Title: Intracellular metabolites of Staphylococcus aureus Newman biofilms grown in fetal bovine serum

Staphylococcus aureus strain Newman was grown for 24 hours as a biofilm on coverslips in 50% fetal bovine serum. The biofilm cells were recovered by sonication and extracted with chloroform, methanol and water. The extracts were silylated and measured by gas chromatography with high-resolution Orbitrap detection, and peaks were identified against authentic standards.

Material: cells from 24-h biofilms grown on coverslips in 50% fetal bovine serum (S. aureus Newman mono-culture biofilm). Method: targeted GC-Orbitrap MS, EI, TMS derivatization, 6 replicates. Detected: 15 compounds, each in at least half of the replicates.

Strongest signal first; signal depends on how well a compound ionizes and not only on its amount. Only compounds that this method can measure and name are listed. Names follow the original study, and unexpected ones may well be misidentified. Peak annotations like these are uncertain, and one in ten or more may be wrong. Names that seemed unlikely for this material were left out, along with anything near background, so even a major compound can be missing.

• Glycine
• Glutamic acid
• Stearic acid
• Palmitic acid
• Aspartic acid
• myo-Inositol
• Sorbitol
• Fructose
• Isoleucine
• Serine
• Lactic acid
• Succinic acid
• Xylitol
• Homoserine [found in 4 of 6]
• Glutamine [found in 3 of 6]

Glycine tops the list. This fits the large glycine demand of staphylococci, whose cell-wall crosslinks are pentaglycine bridges. Glutamate comes next, ahead of the free stearic and palmitic acids, and aspartate follows them. Carry-over of serum components such as myo-inositol cannot be excluded.